Lipidome of human OVCAR-8 ovarian carcinoma control cells with a non-targeting sgRNA

OVCAR-8 ovarian carcinoma cells carrying a non-targeting CRISPR guide RNA are the control line in a study of how arachidonic acid-containing phospholipids, particularly phosphatidylinositol, influence ferroptosis. Whole-cell lipids were extracted with chloroform and methanol and analysed by reverse-phase LC-MS/MS in positive and negative modes.

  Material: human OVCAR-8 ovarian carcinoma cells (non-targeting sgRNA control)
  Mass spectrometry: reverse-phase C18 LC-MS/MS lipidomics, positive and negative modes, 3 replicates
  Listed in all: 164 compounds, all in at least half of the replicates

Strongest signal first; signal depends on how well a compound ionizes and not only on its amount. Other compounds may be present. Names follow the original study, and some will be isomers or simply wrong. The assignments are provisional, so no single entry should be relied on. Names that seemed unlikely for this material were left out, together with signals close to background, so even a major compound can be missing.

PC 16:0_18:1; PC 18:1_18:1; PC 14:0_18:1; PC 16:1_18:1; PC 18:0_18:1; PC 16:0_18:2; PC 18:1_20:4; PC 16:0_22:6; PC 16:0_16:1.
PC 16:0_20:4; PC 18:0_20:4; PC 16:0_16:0; PC O-16:0_18:1; PE 18:1_18:1; PC 14:0_16:0; PC 18:1_18:2; TG 16:0_18:1_18:1; PI 18:0_20:4.
PE 18:0_20:4; TG 18:0_18:1_18:1; TG 16:0_16:1_18:0; PE P-16:0_20:4; PE P-16:0_22:6; TG 16:0_18:0_18:1; PC 16:0_18:0; PE 18:1_20:4; PE 18:0_18:1.
PE 16:0_18:1; PC O-16:0_20:4; PE P-18:0_20:4; PC 16:0_22:5; PE 18:0_22:6; PE 18:1_22:6; PE P-18:0_22:6; TG 16:0_16:1_18:1; PC O-16:1_18:1.
PC O-16:0_22:6; PC O-18:0_22:6; TG 16:0_18:1_18:2; PE P-16:0_22:5; PI 18:1_18:1; PS 18:0_22:6; PC O-16:0_16:1; PI 18:1_20:4; TG 14:0_16:0_18:1.
PC O-38:5; PE P-16:0_18:1; PC 16:0_20:3; TG 16:0_18:1_20:3; PS 18:0_18:1; PE P-16:0_22:4; PE 18:1_18:2; PE 16:1_18:1; PC O-16:0_16:0.
Coenzyme Q10; TG 18:1_18:1_20:1; PC O-18:0_20:4; Hex2Cer 18:1;O2/16:0; TG 14:0_16:1_18:1; PS 16:0_18:1; HexCer 18:1;O2/24:1; PC 14:0_16:1; PC O-32:0.
PC O-34:2; TG 14:0_16:0_16:1; PE 16:0_22:6; PE 16:0_20:4; TG 16:0_18:1_22:6; TG 16:1_16:1_18:1; PS 18:1_18:1; PE P-18:0_22:4; PG 16:0_18:1.
PE O-18:2_20:4; TG 16:0_18:1_20:4; PC O-18:0_18:1; HexCer 18:1;O2/16:0; PE 18:1_20:3; PC O-18:1_22:6; PE P-18:0_22:5; PC O-18:1_18:1; PI 18:0_18:2.
PE P-18:1_22:6; PE 18:1_22:5; TG 18:1_18:1_22:6; TG 18:0_18:1_20:1; LPC 16:0; DG 16:0_18:2; TG 16:1_18:1_18:2; TG 14:0_16:0_18:0; PE P-18:0_18:1.
TG 16:0_17:0_18:1; TG 15:0_16:0_18:1; PE 18:0_22:4; TG 16:0_18:1_22:5; LPC 18:1; Cer 18:1;O2/24:1; LPC 18:0; PE 16:1_18:0; PE 18:0_20:3.
TG 15:0_16:0_16:1; PE P-18:0_20:3; TG 17:0_18:1_18:2; TG 18:0_18:1_22:6; DG 16:0_18:1; Cer 18:1;O2/16:0; PE 18:1_22:4; PI 16:0_20:4; TG 14:0_16:0_16:0.
PS 18:0_22:5; PI 18:0_18:1; PS 18:0_20:3; HexCer 18:1;O2/24:0; PI 16:0_18:1; DG 18:0_18:1; PE 16:0_16:1; TG 16:0_16:0_18:0; PS 18:0_22:4.
PE P-18:1_18:1; PC 18:0_22:6; HexCer 18:1;O2/22:0; TG 17:0_18:0_18:1; HexCer 18:1;O2/18:0; PI 18:0_20:3; PS 18:0_20:4; PE 18:0_20:2; Cer 18:1;O2/24:0.
PE P-18:1_22:4; PE P-18:1_22:5; PE 18:0_22:5; PA 18:0_20:4; CE 18:1; PE P-16:0_20:3; PE O-38:4; PS 18:0_18:2; TG 18:1_18:2_22:6.
PG 18:0_18:1; PE P-18:0_18:2; DG 16:0_16:0; PI 18:0_22:6; Hex2Cer 18:1;O2/22:0; DG 18:0_20:4; PE O-34:1; PE P-16:0_18:2; Cer 18:1;O2/22:0.
Hex2Cer 18:1;O2/18:0; DG 16:0_18:0; CE 20:4; Cer 18:1;O2/18:0; CE 18:2; PS 16:0_22:6; DG 18:0_18:2; PE 16:0_22:4; PC O-18:1_20:4.
DG 16:1_18:1; PE O-36:1; PI 18:0_22:4; PG 18:1_18:1; PI 18:0_22:5; DG 16:0_16:1; PC 18:0_22:5; LPE 18:0; PS 18:1_20:4.
LPE 18:1; PI 18:2_20:4.

Phosphatidylcholines with saturated and monounsaturated chains dominate: PC 16:0_18:1, PC 18:1_18:1 and PC 14:0_18:1. Arachidonate appears across classes, in PI 18:0_20:4, PE 18:0_20:4 and plasmalogen PE P-16:0_20:4. Lipid classes ionize differently, so ranks between classes are approximate.